LPI 18:0

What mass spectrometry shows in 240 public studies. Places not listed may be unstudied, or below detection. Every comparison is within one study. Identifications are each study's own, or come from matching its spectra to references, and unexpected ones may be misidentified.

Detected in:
blood plasma (Homo sapiens)	22 studies
blood serum (Mus musculus)	19 studies
liver (Mus musculus)	19 studies
blood serum (Homo sapiens)	17 studies
feces (Mus musculus)	9 studies
heart (Mus musculus)	9 studies
brain (Mus musculus)	8 studies
blood serum (Rattus norvegicus)	5 studies
feces (Homo sapiens)	4 studies
blood plasma (Mus musculus)	4 studies
cecal contents (Gallus gallus)	3 studies
HCT116 cells (Homo sapiens)	3 studies
breast milk (Homo sapiens)	3 studies
intestinal contents (Mus musculus)	3 studies
hippocampus (Mus musculus)	3 studies
cultured cells (Candida albicans)	2 studies
MDA-MB-231 cells (Homo sapiens)	2 studies
tear fluid (Homo sapiens)	2 studies
intestinal contents (Larimichthys crocea)	2 studies
gastrocnemius muscle (Mus musculus)	2 studies
embryonic fibroblasts (Mus musculus)	2 studies
striatum (Mus musculus)	2 studies
skeletal muscle (Mus musculus)	2 studies
inguinal white adipose tissue (Mus musculus)	2 studies
cecal contents (Mus musculus)	2 studies
colon (Mus musculus)	2 studies
cerebral cortex (Mus musculus)	2 studies
quadriceps muscle (Mus musculus)	2 studies
cultured cells (Saccharomyces cerevisiae)	2 studies
seed (Amaranthus caudatus)	1 study
seed (Amaranthus cruentus)	1 study
seed (Amaranthus hypochondriacus)	1 study
skin (Anas platyrhynchos)	1 study
subcutaneous adipose tissue (Anser cygnoides)	1 study
visceral adipose tissue (Anser cygnoides)	1 study
liver (Aquarana catesbeiana)	1 study
polyp (Aurelia coerulea)	1 study
polyp (Aurelia coerulea with Bacillus paramycoides)	1 study
brain (Bombus terrestris)	1 study
hemolymph (Bombus terrestris)	1 study
jejunum (Bos grunniens)	1 study
jejunum (Bos grunniens with Escherichia coli)	1 study
jejunum (Bos grunniens with Escherichia coli with Pediococcus pentosaceus)	1 study
mammary epithelial cells (Bos taurus)	1 study
cultured cells (Candida glabrata)	1 study
blood serum (Canis lupus familiaris)	1 study
lung (Canis lupus familiaris)	1 study
lung (Canis lupus familiaris with Toxocara canis)	1 study
visceral mass (Corbicula fluminea)	1 study
hindgut (Cyprinus carpio)	1 study
hindgut (Cyprinus carpio with Aeromonas hydrophila)	1 study
intestinal contents (Cyprinus carpio)	1 study
head (Drosophila melanogaster)	1 study
feces (Felis catus)	1 study
blood plasma (Gallus gallus)	1 study
blood plasma (Gallus gallus with Mycoplasma synoviae)	1 study
blood (Homo sapiens)	1 study
nasal cavity (Homo sapiens)	1 study
HL-60 cells (Homo sapiens)	1 study
carotid atherosclerotic plaque (Homo sapiens)	1 study
MDA-MB-468 cells (Homo sapiens)	1 study
aortic valve (Homo sapiens)	1 study
skeletal muscle (Homo sapiens)	1 study
colostrum (Homo sapiens)	1 study
colorectal tumor (Homo sapiens)	1 study
A549 cells (Homo sapiens)	1 study
DLD-1 cells (Homo sapiens)	1 study
LIM1215 cells (Homo sapiens)	1 study
diabetic foot ulcer (Homo sapiens with Staphylococcus aureus)	1 study
platelets (Homo sapiens)	1 study
colon (Homo sapiens)	1 study
NCI-H460 cells (Homo sapiens)	1 study
left atrial appendage (Homo sapiens)	1 study
N/TERT-1 cells (Homo sapiens)	1 study
786-O xenograft tumor (Homo sapiens with Mus musculus)	1 study
A2780/DDP cells (Homo sapiens)	1 study
bronchial epithelial lining fluid (Homo sapiens)	1 study
sputum (Homo sapiens)	1 study
Ramos cells (Homo sapiens)	1 study
saliva (Homo sapiens)	1 study
PC-3M cells (Homo sapiens)	1 study
lung (Homo sapiens)	1 study
skin (Homo sapiens)	1 study
patient-derived xenograft tumor (Homo sapiens with Mus musculus)	1 study
breast tumor (Homo sapiens)	1 study
meconium (Homo sapiens)	1 study
leukocytes (Homo sapiens)	1 study
MCF-7 cells (Homo sapiens)	1 study
esophageal squamous cell carcinoma cells (Homo sapiens)	1 study
glioblastoma xenograft (Homo sapiens with Mus musculus)	1 study
brain organoids (Homo sapiens)	1 study
cerebral cortex (Homo sapiens)	1 study
PANC-1 cells (Homo sapiens)	1 study
SW1990 cells (Homo sapiens)	1 study
pancreas (Homo sapiens)	1 study
Panc 10.05 cells (Homo sapiens)	1 study
breast cancer cell lines (Homo sapiens)	1 study
ISE6 cells (Ixodes scapularis)	1 study
ISE6 cells (Ixodes scapularis with Anaplasma phagocytophilum)	1 study
ISE6 cells (Ixodes scapularis with Borrelia burgdorferi)	1 study
ISE6 cells (Ixodes scapularis with Rickettsia buchneri)	1 study
cultured cells (Komagataella phaffii)	1 study
colon (Macaca fascicularis)	1 study
seed (Medicago truncatula)	1 study
bone marrow-derived dendritic cells (Mus musculus)	1 study
cancer-associated adipocytes (Mus musculus)	1 study
sperm (Mus musculus)	1 study
tumor-associated macrophages (Mus musculus)	1 study
oral squamous cell carcinoma (Mus musculus)	1 study
group 2 innate lymphoid cells (Mus musculus)	1 study
bone marrow-derived osteoclasts (Mus musculus)	1 study
hepatocellular carcinoma (Mus musculus)	1 study
BV-2 cells (Mus musculus)	1 study
frontal lobe (Mus musculus)	1 study
skin wound (Mus musculus)	1 study
feces (Mus musculus with Limosilactobacillus fermentum)	1 study
skin (Mus musculus)	1 study
tear fluid (Mus musculus)	1 study
MSIE cells (Mus musculus)	1 study
MC3T3-E1 cells (Mus musculus)	1 study
C2C12 cells (Mus musculus)	1 study
hepatocytes (Mus musculus)	1 study
liver tumor (Mus musculus)	1 study
colon contents (Mus musculus)	1 study
colon contents (Mus musculus with Toxoplasma gondii)	1 study
lung (Mus musculus)	1 study
colonic contents (Mus musculus)	1 study
intestinal contents (Mus musculus with Escherichia coli)	1 study
stomach (Mus musculus)	1 study
inner ear (Mus musculus)	1 study
epididymal white adipose tissue (Mus musculus)	1 study
visceral white adipose tissue (Mus musculus)	1 study
embryonic stem cells (Mus musculus)	1 study
prostate (Mus musculus)	1 study
placenta (Mus musculus)	1 study
fetal serum (Mus musculus)	1 study
brown adipose tissue (Mus musculus)	1 study
kidney (Mus musculus)	1 study
testis (Mus musculus)	1 study
gonadal white adipose tissue (Mus musculus)	1 study
bone marrow-derived megakaryocytes (Mus musculus)	1 study
megakaryocytes (Mus musculus)	1 study
macrophages (Mus musculus)	1 study
alveolar macrophages (Mus musculus)	1 study
grain (Oryza sativa)	1 study
longissimus dorsi muscle (Ovis aries)	1 study
colonic contents (Ovis aries)	1 study
skeletal muscle satellite cells (Ovis aries)	1 study
root (Prunus mume with Prunus persica)	1 study
root (Prunus mume)	1 study
liver (Rattus norvegicus)	1 study
colon (Rattus norvegicus)	1 study
cecal content (Rattus norvegicus)	1 study
esophagus (Rattus norvegicus)	1 study
inguinal white adipose tissue (Rattus norvegicus)	1 study
blood serum (Sus scrofa)	1 study
colon contents (Sus scrofa)	1 study
biceps femoris muscle (Sus scrofa)	1 study
backfat (Sus scrofa)	1 study
jejunum (Sus scrofa)	1 study
mesenteric adipose tissue (Sus scrofa)	1 study
pericardial adipose tissue (Sus scrofa)	1 study
retroperitoneal adipose tissue (Sus scrofa)	1 study
heart (Sus scrofa)	1 study
liver (Sus scrofa)	1 study
ileum (Sus scrofa)	1 study
larva (Tenebrio molitor)	1 study
supragingival dental plaque (microbial community with Homo sapiens)	1 study
hindgut (microbial community with Bombus terrestris)	1 study

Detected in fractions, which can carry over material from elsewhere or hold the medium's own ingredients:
brain, synaptic junctions (Mus musculus)	1 study
brain, crude synaptosomal fraction (Rattus norvegicus)	1 study
brain, synaptosomes (Rattus norvegicus)	1 study
brain, synaptic junctions (Rattus norvegicus)	1 study

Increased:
critical vs asymptomatic COVID-19 [serum of adult COVID-19 patients without major comorbidities]: 1.7x (n=5)
fatal vs asymptomatic COVID-19 [serum of adult COVID-19 patients without major comorbidities]: 1.9x (n=16)
ASN2 deletion vs wild type, both 3 h in DMEM [Candida glabrata cells incubated in DMEM]: 4.4x (n=6)
control purified diet vs chow [feces of mice]: 3.3x (n=5)
antibiotic treatment vs none, both PRV-infected (2 dpi) [feces of mice]: 2.7x (n=4)
antibiotic treatment vs untreated [feces of female C57BL/6J mice]: 2x (n=8)
lethal-dose etomidate vs control [right hepatic lobe of mice]: 5.5x (n=5)
early-stage lung adenocarcinoma tumour vs paired normal adjacent tissue [resected lung tissue from patients with early-stage lung adenocarcinoma]: 1.5x (n=65)
day 7 thrombopoietin culture vs freshly isolated day 0 [megakaryocytes from bone marrow of C57BL/6J mice]: 1.8x (n=3)
1 U/ml thrombin (5 min) vs unstimulated [washed platelets isolated from blood of healthy human donors]: 55x (n=5)
collagen-related peptide (1 or 5 µg/ml, 5 min) vs unstimulated [washed platelets isolated from blood of healthy human donors]: 27x (n=5)
Hi-MYC vs wild type, both on control diet [dorsolateral prostate lobes of 24-week-old FVB mice]: 3.3x (n=6)
Hi-MYC vs wild type, both on high-fat diet [dorsolateral prostate lobes of 24-week-old FVB mice]: 3.9x (n=6)
cultivar Hopi Red Dye vs Golden Giant [mature grains of Amaranthus cruentus]: 3x (n=3)
chronic venous ulcer edge vs unwounded skin [skin biopsies from the lower leg of older human adults]: 2x (n=9)
Rhein hydrogel vs vehicle [biofilm-infected diabetic skin wound tissue of C57BL/6J mice]: 2.2x (n=3)

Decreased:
FH-wildtype RCC vs no-tumor controls [human blood plasma]: 2x (n=10)
after maximal exercise vs at rest, untrained men [venous blood serum of healthy adult men]: 1.6x (n=7)
after maximal exercise vs at rest, endurance athletes [venous blood serum of healthy adult men]: 1.6x (n=11)
after maximal exercise vs at rest, natural bodybuilders [venous blood serum of healthy adult men]: 1.6x (n=9)
day 7 vs day 1 of megakaryocyte differentiation [megakaryocytes differentiated in culture with thrombopoietin from bone marrow cells of C57BL/6J mice]: 1.5x (n=3)
lactational mastitis in remission vs healthy [human breast milk from lactating women]: 2.1x (n=15)
FSG67 vs DMSO vehicle, both 7 days with thrombopoietin [megakaryocytes from bone marrow of C57BL/6J mice]: 2.8x (n=3)
PDAC tumor vs non-tumor pancreatic tissue [pancreatic tissue from patients with pancreatic ductal adenocarcinoma]: 1.7x (n=33)
embryonic day 21 vs embryonic day 15 [skin of female Yulin black duck embryos]: 2.1x (n=6)